## Cecal contents of female C57BL/6J mice after cecal transfer from sedentary donors and hindlimb immobilization (1 to 243 of 730)

Adult female mice had their gut microbiota cleared with oral polyethylene glycol. They then received repeated gavages of pooled cecal contents from sedentary donor mice kept with locked running wheels, over five weeks. One hindlimb was then cast for 10 days to induce muscle atrophy, and cecal contents were collected at sacrifice. These animals serve as the comparison for mice that received cecal material from exercise-trained donors.

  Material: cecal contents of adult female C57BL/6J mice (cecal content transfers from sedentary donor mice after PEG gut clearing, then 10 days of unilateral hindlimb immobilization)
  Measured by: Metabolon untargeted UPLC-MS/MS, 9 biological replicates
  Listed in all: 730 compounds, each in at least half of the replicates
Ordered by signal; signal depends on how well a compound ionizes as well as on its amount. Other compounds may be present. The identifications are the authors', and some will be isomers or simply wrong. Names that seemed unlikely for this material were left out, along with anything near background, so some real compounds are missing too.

molecule	found_in
Linoleic acid	9/9
Oleic acid or Vaccenic acid	9/9
Palmitic acid	9/9
Phosphate	9/9
beta-Muricholic acid	9/9
Stearic acid	9/9
Deoxycholic acid	9/9
Leucine	9/9
Isoleucine	9/9
FA 18:3	9/9
Phenylalanine	9/9
Glutamic acid	9/9
Valine	9/9
Proline	9/9
Methionine	9/9
Arginine	9/9
Alanine	9/9
Cholic acid	9/9
Tyrosine	9/9
Guanidine	9/9
Hypoxanthine	9/9
Citrulline	9/9
Ursocholic acid	9/9
Glucose	9/9
Pentadecanoic acid	9/9
Adenine	9/9
Lysine	9/9
Threonine	9/9
Choline	9/9
Aspartic acid	9/9
Lithocholic acid	9/9
Arachidonic acid	9/9
FA 20:1	9/9
Asparagine	9/9
alpha-Muricholic acid	8/9
Serine	9/9
Myristic acid	9/9
Glutamine	9/9
7-Ketodeoxycholic acid	9/9
Tryptophan	9/9
Nicotinic acid	9/9
MG 18:2	9/9
Arachidic acid	9/9
MG 18:1	9/9
12alpha-Hydroxy-3-oxo-5beta-cholanoic acid	9/9
Palmitoleic acid	9/9
Uridine	9/9
Enterolactone	9/9
alpha-Tocopherol	9/9
Xanthine	9/9
2-Hydroxyeicosanoic acid (tentative)	9/9
Genistein	9/9
Urocanic acid	9/9
12-Ketolithocholic acid	9/9
Citric acid	9/9
2-Hydroxypalmitic acid	9/9
Chenodeoxycholic acid	7/9
13-HODE or 9-HODE	9/9
2,8-Quinolinediol	9/9
Uracil	9/9
Octadecenedioic acid	9/9
Heptadecanoic acid	9/9
Glyceric acid	9/9
Oxalic acid	9/9
5-Aminopentanoic acid	9/9
Equol	9/9
Ribose	9/9
Guanine	9/9
Daidzein	9/9
Betaine	9/9
N-Acetylglucosamine or N-Acetylgalactosamine	9/9
FA 20:3	9/9
FA 20:2	9/9
Murideoxycholic acid	9/9
4-Pyridoxic acid	9/9
2',3'-Cyclic GMP	9/9
5-Aminovaleric acid betaine	9/9
FA 22:1	9/9
Ferulic acid	9/9
Xylose	9/9
Lactic acid	9/9
Val-Leu	9/9
3-Hydroxyhexadecanoic acid	9/9
Glycine	9/9
Docosahexaenoic acid	9/9
Creatine	9/9
Taurine	9/9
Thymidine	9/9
3-Hydroxy-3-methylglutaric acid	9/9
Arabinose	9/9
Phosphocholine	9/9
Erythronic acid (tentative)	9/9
6-Oxolithocholic acid	9/9
Glucuronic acid	9/9
16-Hydroxyhexadecanoic acid	9/9
Gly-Val	9/9
Ursodeoxycholic acid	5/9
Cer 18:0;O3/16:0	9/9
Gly-Leu	9/9
FA 17:1	9/9
Malonic acid	9/9
Deoxycarnitine	9/9
Cerebronic acid (tentative)	9/9
N,N-Dimethylvaline	9/9
Leu-Ala	9/9
Guanosine	9/9
Pantothenic acid	9/9
Maltose	9/9
2-Hydroxystearic acid	9/9
DG 18:2_18:2 (tentative)	9/9
2-Oxoglutaric acid	9/9
Ala-Leu	9/9
Oxindole-3-acetic acid	9/9
Hyocholic acid	9/9
Dehydroabietic acid	9/9
Isohyodeoxycholic acid	9/9
12-Ketochenodeoxycholic acid	7/9
gamma-Tocopherol or beta-Tocopherol	9/9
FA 22:4	9/9
Tauromuricholic acid	9/9
EPA	9/9
Gly-Ile	9/9
Deoxyadenosine	9/9
Gly-Pro	9/9
Gluconic acid	9/9
Ala-Lys	9/9
Glycerol	9/9
Stigmastadienone	9/9
Dehydrolithocholic acid	9/9
Indole-3-carboxaldehyde	9/9
Ala-Pro	9/9
Inosine	9/9
Succinic acid	9/9
cis-Urocanic acid	9/9
3-Hydroxymargaric acid	9/9
N-Acetylglutamic acid	9/9
Adenosine	9/9
2',3'-Cyclic UMP	9/9
2-Hydroxybehenic acid	9/9
FA 22:5	9/9
N-Methylproline	9/9
Malic acid	9/9
Cytidine	9/9
FA 19:1	9/9
Imidazolepropionic acid	9/9
Taurocholic acid	9/9
Nonadecanoic acid	9/9
Deoxyuridine	9/9
12,13-DiHOME	9/9
Leu-Gly	9/9
Cer 18:1;O2/16:0	9/9
N,N-Dimethylalanine	7/9
3-Oxocholic acid	9/9
Methionine sulfoxide	9/9
Phytosphingosine	9/9
2-Hydroxydecanedioic acid	9/9
Mead acid	9/9
Sphingosine	9/9
FA 16:2	9/9
Glycerol 3-phosphate	9/9
Val-Gly	9/9
Oleoyl ethanolamide	9/9
9,10-DiHOME	9/9
Pro-Ala	9/9
Glucose 6-phosphate	9/9
Ornithine	9/9
Sucrose	9/9
Threonic acid	9/9
Cholesterol sulfate	9/9
PC 16:0_18:1	9/9
Gln-Leu	9/9
Hydrocinnamic acid	9/9
PC 16:0_18:2	9/9
Histidine	9/9
Lys-Leu	9/9
Pipecolic acid	9/9
Pro-Pro	9/9
N-Acetylneuraminic acid	9/9
Sphinganine	9/9
Octadecanedioic acid	9/9
Lactobacillic acid	9/9
Deoxyguanosine	9/9
MG 16:0	9/9
2-Keto-3-deoxygluconic acid	9/9
3-Dehydrosphinganine	9/9
Cytosine	9/9
2,6-Dihydroxybenzoic acid	9/9
Glycerophosphocholine	9/9
2-Isopropylmalic acid	9/9
Leu-Gln (tentative)	9/9
Stearoyl ethanolamide	9/9
Ile-Gly	9/9
Spermidine	9/9
Chenodeoxycholic acid sulfate	9/9
Deoxyinosine	9/9
Adenylyl-(3'-5')-uridine	8/9
Carnitine	9/9
Adenylyladenosine (tentative)	8/9
Naringenin	9/9
Glycerophosphoglycerol	9/9
Galacturonic acid	6/9
Nicotinic acid riboside	7/9
N-Acetylmuramic acid	9/9
Palmitoylethanolamide	9/9
FAHFA 18:2/18:0 (tentative)	9/9
Azelaic acid	9/9
Phytic acid	9/9
Hexadecanedioic acid	9/9
ADMA or SDMA	8/9
Thr-Phe	9/9
Phe-Gly	9/9
Butyric acid or Isobutyric acid	9/9
Enterodiol	9/9
MG 18:3	9/9
SM 34:1;O2	9/9
Glycerophosphoethanolamine	9/9
2-Aminophenol	9/9
Pseudouridine	9/9
3-Ureidopropionic acid	9/9
DG 18:1_18:2	9/9
Cytidine 2',3'-cyclic phosphate	9/9
N-Acetylcadaverine	9/9
Arabonic acid or Xylonic acid	9/9
2-Hydroxyoleic acid	9/9
alpha-Tocopherol acetate	9/9
Dihydroferulic acid	9/9
Dihydrouridine	9/9
PC 18:0_18:2 (tentative)	9/9
1,1-Kestotetraose	9/9
LPC 16:0	9/9
7-Methylguanine	9/9
2-(4-Hydroxyphenyl)propionic acid	9/9
Bilirubin	9/9
Sulfocholic acid	9/9
beta-Alanine	8/9
N-Acetyl-beta-glucosaminylamine	9/9
LPG 18:1 (tentative)	9/9
N-Acetylthreonine	9/9
Equol sulfate	9/9
trans-4-Hydroxyproline	9/9
Val-Gln	9/9
Galactonic acid	9/9
Caffeic acid	9/9

Long-chain fatty acids such as linoleic, oleic and palmitic acid lead the list, together with free amino acids and bile acids. The bile acids include the murine primary bile acid beta-muricholic acid and cholic acid, alongside secondary bile acids made by gut bacteria such as deoxycholic, lithocholic and 7-ketodeoxycholic acid. Soy isoflavones from the chow (genistein, daidzein) appear with the bacterial daidzein product equol, and the bacterial lignan product enterolactone is also present, reflecting diet and microbial metabolism in the cecum.